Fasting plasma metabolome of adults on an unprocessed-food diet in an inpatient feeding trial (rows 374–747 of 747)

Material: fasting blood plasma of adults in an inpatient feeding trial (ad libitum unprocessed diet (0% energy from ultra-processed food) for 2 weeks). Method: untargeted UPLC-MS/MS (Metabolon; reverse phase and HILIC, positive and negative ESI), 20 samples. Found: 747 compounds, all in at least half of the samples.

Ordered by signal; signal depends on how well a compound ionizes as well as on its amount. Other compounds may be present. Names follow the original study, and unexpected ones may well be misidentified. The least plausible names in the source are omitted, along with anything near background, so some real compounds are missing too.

  PI 16:0_18:2
  Taurochenodeoxycholic acid
  Glycerol
  Tartronic acid
  N-Formylmethionine
  1-Methylnicotinamide
  LPE P-16:0 (tentative)
  3-Hydroxystearic acid
  Ethyl beta-D-glucopyranoside
  3beta-Hydroxy-5-cholestenoic acid
  Hydrocinnamic acid
  CAR 10:0;OH
  HexCer 18:1;O2/18:0
  Arabitol or Xylitol
  5alpha-Pregnane-3beta,20alpha-diol disulfate
  Linoleoylcholine (tentative)
  Cysteine-glutathione disulfide
  Cys-Gly
  Methionine sulfone
  CAR 16:1 (tentative)
  Gentisic acid
  Orotic acid
  CAR 5:0;DC
  DG 16:1_20:4 (tentative)
  Tartaric acid
  Taurodeoxycholic acid
  7-Methylguanine
  gamma-Glu-Val
  Cer 40:2;O2 (tentative)
  6-Hydroxyindole sulfate
  DG 34:3 (tentative)
  Palmitoylcholine
  1-Pyrroline-5-carboxylic acid
  Androsterone glucuronide
  S-Methylcysteine
  LPE 18:0 (tentative)
  2-Hydroxyphenylacetic acid
  N5-Acetylornithine
  DG 16:0_18:1 (tentative)
  PC 16:1_18:3 (tentative)
  Homostachydrine (tentative)
  2'-O-Methyluridine
  gamma-Glu-Ala
  Hypoxanthine
  N-Acetylneuraminic acid
  Argininic acid (tentative)
  CAR 26:0 (tentative)
  3-Hydroxystachydrine (tentative)
  Indole-3-carboxaldehyde
  Phenyllactic acid
  SM 31:1;O2 (tentative)
  3-Methylglutaconic acid
  Cer 18:0;O2/16:0
  4-Vinylphenol sulfate
  FA 22:2
  3-Hydroxyhippuric acid
  16-Hydroxyhexadecanoic acid
  2-Aminoheptanoic acid
  FA 10:1
  CAR 14:0
  DG 16:1_18:2 (tentative)
  Glycochenodeoxycholic acid 3-sulfate
  2-Hydroxynervonic acid (tentative)
  3-Hydroxydodecanoic acid
  2-Hydroxy-4-(methylthio)butanoic acid
  CAR 8:0;OH
  Arachidonoylcholine
  Decadienedioic acid (tentative)
  Cortisol
  Palmitoylethanolamide
  CAR 6:0
  LPI 16:0
  Galactonic acid
  3-Hydroxyisovaleric acid
  Dihydrocaffeic acid sulfate
  CAR 11:1
  Oleoyl ethanolamide
  SM 33:2;O2 (tentative)
  2-Aminophenol sulfate
  DG 16:0_20:4 (tentative)
  gamma-Glu-Thr
  O-Sulfotyrosine
  FA 22:3
  21-Hydroxypregnenolone disulfate
  LPE P-18:1 (tentative)
  AMP
  Cholest-4-en-3-one
  4-Hydroxyhippuric acid
  Hydroxyasparagine (tentative)
  Octadecanedioic acid
  3-Hydroxyoctanoic acid
  Glutaric acid
  Kynurenic acid
  Cer 18:2;O2/18:0 (tentative)
  Glycoursodeoxycholic acid
  2-Aminoadipic acid
  Isoursodeoxycholic acid
  DG 18:0_20:4 (tentative)
  Dimethyl sulfone
  5-Hydroxylysine
  gamma-Glu-Leu
  CAR 26:1 (tentative)
  Succinyladenosine
  S-Methylmethionine
  CAR 24:0 (tentative)
  N-Acetyltaurine
  Cinnamoylglycine
  Serotonin
  1-Methyl-4-imidazoleacetic acid
  5alpha-Pregnane-3beta,20alpha-diol monosulfate
  N-Acetylmethionine
  3-Hydroxybutyrylglycine (tentative)
  PE 18:1_22:6 (tentative)
  gamma-Glu-Met
  N-Acetylarginine
  gamma-Glu-Cit (tentative)
  Glycochenodeoxycholic acid glucuronide
  Hexadecanedioic acid
  3-Hydroxyisovalerylcarnitine
  2-Hydroxyglutaric acid
  3-(3-Hydroxyphenyl)propanoic acid
  N1-Acetylspermidine or N8-Acetylspermidine
  3-Methoxytyrosine
  gamma-Glu-His
  6-Oxopiperidine-2-carboxylic acid
  Tridecenedioic acid (tentative)
  2-Hydroxylauric acid
  LPG 18:1 (tentative)
  CAR 4:0;OH
  LacCer 18:1;O2/22:0 (tentative)
  Stearoylcholine (tentative)
  1-Methyl-5-imidazolelactic acid
  Eicosanedioic acid
  Cer 18:2;O2/16:0 (tentative)
  6-Bromotryptophan
  CAR 18:3 (tentative)
  cis-3,4-Methyleneheptanoic acid
  Maltose
  Taurocholic acid
  Orotidine
  Androstanediol monosulfate
  2-Hydroxyoctanoic acid
  Oleoylcholine
  3-Ureidopropionic acid
  Sphingosine
  2-Hydroxyisocaproic acid
  1-Ribosylimidazoleacetic acid (tentative)
  Cer 18:0;O2/18:0 (tentative)
  Pyridoxal
  Oxindolylalanine
  CAR 20:4
  N-Acetylglucosamine or N-Acetylgalactosamine
  4-Hydroxyphenylpyruvic acid
  Ectoine
  Hydroxytrimethyllysine (tentative)
  MG 16:1 (tentative)
  N-Acetylcarnosine
  3-Amino-2-piperidone
  Heme
  Thyroxine
  N-Acetylglutamic acid
  4-Methylguaiacol sulfate
  PE 18:2_18:2 (tentative)
  HexCer 18:1;O2/23:1 or HexCer 17:1;O2/24:1 (tentative)
  Dodecanedioic acid
  Tetradecanedioic acid
  5alpha-Androstane-3alpha,17beta-diol monosulfate
  Xylose
  Salicyluric acid
  Arabinose
  MG 18:3
  gamma-Glu-Glu
  1-Methylhistidine
  N-Acetyl-2-aminooctanoic acid (tentative)
  Dopamine 3-O-sulfate
  N6-Acetyllysine
  3-Methyladipic acid
  N-Acetylputrescine
  Deoxycholic acid
  Lithocholic acid sulfate
  epsilon-(gamma-Glutamyl)lysine
  Picolinic acid
  DG 16:0_18:3 (tentative)
  2'-O-Methylcytidine
  Tiglylcarnitine
  HexCer 16:1;O2/24:1 or HexCer 18:1;O2/22:1 (tentative)
  3-Phosphoglyceric acid
  2-Hydroxy-3-methylpentanoic acid
  Pregnanediol 3-O-glucuronide
  CAR 18:1;DC (tentative)
  4-Ethylphenyl sulfate
  Glycohyocholic acid
  Cortisone
  LPC 24:0
  gamma-CEHC
  Sphinganine 1-phosphate
  2-Oxoarginine (tentative)
  N-Methylhydroxyproline (tentative)
  2-Isopropylmalic acid
  2,3-Dihydroxyisovaleric acid
  N-Oleoyl taurine
  LPG 18:2 (tentative)
  N-Palmitoylglycine
  Cer 32:1;O2 (tentative)
  Taurodeoxycholic acid 3-sulfate
  Ursodeoxycholic acid
  gamma-Carboxyglutamic acid
  CAR 18:0;DC (tentative)
  Metabolonic lactone sulfate
  Eugenol sulfate
  DG 16:0_22:6 (tentative)
  MG 20:4
  Uracil
  Cer 35:1;O2 (tentative)
  CAR 20:1 (tentative)
  Perfluorooctanoic acid
  Sphinganine
  Suberic acid
  CAR 20:3 (tentative)
  MG 20:3
  5alpha-Pregnane-3beta,20beta-diol monosulfate
  FA 16:1;DC (tentative)
  Maltol sulfate
  11beta-Hydroxyandrosterone 3-glucuronide
  LPA 18:2 (tentative)
  4-Acetamidobutanoic acid
  Phenylacetylcarnitine
  Docosahexaenoylcholine
  p-Cresol glucuronide (tentative)
  S-Allylcysteine
  Deoxycholic acid 12-sulfate (tentative)
  Methyl glucopyranoside
  Etiocholanolone glucuronide
  N-Acetylphenylalanine
  4-Vinylcatechol sulfate
  Azelaic acid
  gamma-Glu-Phe
  Spermidine
  N-Oleoyl serine
  4-Ethylcatechol sulfate
  CAR 20:2 (tentative)
  N-Acetylvaline
  Dihydroorotic acid
  Tetrahydrocortisol glucuronide
  Hydantoin-5-propionic acid
  N-Acetyl-beta-alanine
  5alpha-Androstane-3beta,17beta-diol monosulfate
  Docosanedioic acid
  Acisoga
  gamma-Glu-Ile (tentative)
  Adenine
  Phenylpyruvic acid
  2-Aminooctanoic acid
  Deoxycholic acid glucuronide
  17alpha-Hydroxypregnanolone glucuronide
  5alpha-Androstane-3alpha,17beta-diol disulfate
  Hexanoylglutamine
  Hypotaurine
  3-Hydroxypyridine sulfate
  Succinylcarnitine
  Linoleoyl ethanolamide
  Taurochenodeoxycholic acid 3-sulfate
  12,13-DiHOME
  5'-Methylthioadenosine
  LPG 16:0 (tentative)
  2-Methoxyresorcinol sulfate
  DG 14:0_18:2 (tentative)
  Ribitol
  N-Acetyl-2-aminoadipic acid
  C-Glycosyltryptophan
  CAR 17:0 (tentative)
  N-Acetylleucine
  N-Acetylglutamine
  Guanidinosuccinic acid
  Tetrahydrocortisone glucuronide
  1-Methylinosine
  2-Hydroxyeicosanoic acid (tentative)
  Cholic acid
  N-Acetylalliin
  CAR 18:1;OH
  5alpha-Androstane-3beta,17alpha-diol disulfate
  Glycoursodeoxycholic acid sulfate
  2,3-Dihydroxy-2-methylbutanoic acid
  Cystathionine
  3-Hydroxysebacic acid
  Dihydrothymine
  Oxindole
  N-Linoleoyltaurine (tentative)
  Galactosylhydroxylysine
  Pimelic acid
  Vanillylmandelic acid
  N2,N2-Dimethylguanosine
  1-Carboxyethylphenylalanine
  2-Naphthol sulfate
  Glycolithocholic acid
  Formiminoglutamic acid
  Hydroquinone sulfate
  N-Acetyltryptophan
  5-Methyluridine
  Corticosterone
  N-Formylphenylalanine
  beta-Sitosterol
  Cortolone glucuronide
  Homocitrulline
  CAR 9:0
  Dihomo-linolenoylcholine
  5-Hydroxyindole sulfate
  Hyocholic acid
  1-Methyladenosine
  2-Acetamidophenol sulfate
  5alpha-Androstan-3alpha,17alpha-diol monosulfate
  N-Acetylaspartylglutamic acid
  Glycerol 3-phosphate
  gamma-Glutamyl-2-aminobutyric acid
  N-Formylanthranilic acid
  N-Acetylisoleucine
  3-Indoleglyoxylic acid
  Val-Gly
  Picolinoylglycine
  gamma-Glu-Tyr
  Butyric acid or Isobutyric acid
  Pantoic acid
  17alpha-Hydroxypregnenolone 3-sulfate
  Caffeic acid sulfate
  N4-Acetylcytidine
  N2,N5-Diacetylornithine
  9,10-DiHOME
  N2-Acetyl-N6,N6-dimethyllysine
  N-Stearoyltaurine
  N-Acetylhistidine
  3beta-Hydroxy-5-cholenoic acid
  Deoxyuridine
  Propyl 4-hydroxybenzoate sulfate
  Dopamine 4-sulfate
  N-Acetyltyrosine
  LPG 18:0
  Anthranilic acid
  CAR 22:6 (tentative)
  Ile-Gly
  N6-Methyladenosine
  Imidazolepropionic acid
  Inosine
  4-Guanidinobutanoic acid
  Indoleacetylcarnitine (tentative)
  LPA 16:0
  Riboflavin
  4-Acetylphenol sulfate
  N6-Carbamoylthreonyladenosine
  Tyramine O-sulfate
  2-Methoxyhydroquinone sulfate
  SPB 16:1;O2 (tentative)
  5alpha-Pregnane-diol disulfate
  LPC 26:0 (tentative)
  8-Methoxykynurenic acid
  1-Methyluric acid
  Campesterol
  1-Carboxyethylvaline
  Vanilloylglycine
  11beta-Hydroxyetiocholanolone glucuronide (tentative)
  5alpha-Androstane-3alpha,17beta-diol 17-glucuronide
  Umbelliferone sulfate
  cis-3,4-Methyleneheptanoylglycine
  3-Methoxytyramine sulfate
  1-Carboxyethylleucine
  3-Methylglutarylcarnitine
  N-Acetylcitrulline
  N-Acetyl-3-methylhistidine (tentative)
  LPA 20:4
  gamma-Glu-Trp
  N-Methyltaurine
  Xanthurenic acid
  Leu-Gly
  Pregnanolone sulfate or Allopregnanolone sulfate
  4-Hydroxyphenylacetylglutamine